GlcCer 18:1;O2/24:0

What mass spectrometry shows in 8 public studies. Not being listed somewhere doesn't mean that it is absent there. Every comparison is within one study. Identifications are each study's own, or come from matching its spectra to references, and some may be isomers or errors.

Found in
- blood plasma (Homo sapiens); 2 studies
- blood serum (Homo sapiens); 2 studies
- lung (Canis lupus familiaris); 1 study
- lung (Canis lupus familiaris with Toxocara canis); 1 study
- epidermis (Mus musculus); 1 study
- liver (Mus musculus); 1 study
- macrophages (Mus musculus); 1 study